## Metronidazole

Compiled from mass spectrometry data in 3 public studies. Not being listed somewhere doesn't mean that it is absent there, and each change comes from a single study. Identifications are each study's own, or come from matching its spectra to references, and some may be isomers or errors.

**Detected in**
• blood plasma (Homo sapiens) | 1 study
• feces (Mus musculus) | 1 study

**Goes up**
• antibiotics vs control — serum of mice — 1300-fold (n=4)